Negative-mode metabolite differences between fluconazole-resistant and fluconazole-sensitive Trichosporon asahii

Fluconazole is an azole antifungal that blocks lanosterol 14α-demethylase, an enzyme of ergosterol synthesis in the fungal membrane. The resistant strain was derived from a sensitive Trichosporon asahii isolate by growth on stepwise rising fluconazole concentrations, followed by ten passages without drug until the resistance was stable. Both strains were then grown drug-free in YPD medium and their cells profiled by untargeted LC-MS in negative ion mode.

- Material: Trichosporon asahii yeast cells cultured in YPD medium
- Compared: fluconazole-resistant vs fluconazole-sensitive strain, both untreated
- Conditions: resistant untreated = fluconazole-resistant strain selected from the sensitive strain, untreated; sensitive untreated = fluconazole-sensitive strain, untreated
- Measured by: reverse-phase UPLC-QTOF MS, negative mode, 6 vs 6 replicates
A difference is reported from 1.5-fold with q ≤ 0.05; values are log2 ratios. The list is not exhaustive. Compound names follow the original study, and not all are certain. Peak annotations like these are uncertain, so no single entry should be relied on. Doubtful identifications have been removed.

Of 24 compounds tested, 11 were higher and 6 lower in “resistant untreated” than in “sensitive untreated”.

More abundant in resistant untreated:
Deoxyuridine: +3.1, 6/6 agree; Guanosine: +2.8, 6/6 agree; Mevalonic acid: +2.2, 6/6 agree; 2-Isopropylmalic acid: +2.1, 6/6 agree; Xanthosine: +1.8, 6/6 agree; 2-Hydroxypalmitic acid: +1.5, 6/6 agree; GDP-mannose: +1.3, 5/6 agree; Uridine: +1.0, 6/6 agree; Cystathionine: +0.9, 6/6 agree; Citric acid: +0.8, 5/6 agree; Gluconolactone: +0.6, 6/6 agree.

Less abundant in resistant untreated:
2-Hydroxystearic acid: -2.5, 6/6 agree; Adenine: -2.2, 6/6 agree; N-Acetylglucosamine 6-phosphate: -0.9, 6/6 agree; Glycerol 2-phosphate: -0.8, 6/6 agree; Trehalose 6-phosphate: -0.6, 5/6 agree.

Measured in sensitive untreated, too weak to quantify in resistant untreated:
5-Amino-6-ribitylaminouracil: 6/6 replicates.

Several nucleosides are higher in the resistant strain, including deoxyuridine, guanosine, xanthosine and uridine, as are mevalonic acid, the entry point of the isoprenoid and sterol pathway, and 2-isopropylmalic acid of leucine synthesis. The two 2-hydroxy fatty acids move in opposite directions, with the C16 form up and the C18 form down. Because the resistant strain is a single selected lineage, some differences may reflect changes acquired during selection that are unrelated to drug resistance.